SM 36:1

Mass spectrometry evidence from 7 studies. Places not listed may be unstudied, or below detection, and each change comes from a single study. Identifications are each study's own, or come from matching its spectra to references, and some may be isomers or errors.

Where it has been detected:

- blood plasma (Homo sapiens) [2 studies]
- blood serum (Homo sapiens) [1 study]
- blood plasma (Mus musculus) [1 study]
- CD8-positive T cells (Mus musculus) [1 study]
- liver (Rattus norvegicus) [1 study]

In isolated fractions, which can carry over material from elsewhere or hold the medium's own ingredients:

- brain, synaptic junctions (Mus musculus) [1 study]

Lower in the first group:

- 24 h activation vs naive (0 h) [splenic CD8+ T cells from 8-week-old C57BL/6J mice, cultured in vitro]: 2.1-fold (n=3)
- 48 h activation vs naive (0 h) [splenic CD8+ T cells from 8-week-old C57BL/6J mice, cultured in vitro]: 13-fold (n=3)
- 96 h after activation vs naive (0 h) [splenic CD8+ T cells from 8-week-old C57BL/6J mice, cultured in vitro]: 10-fold (n=3)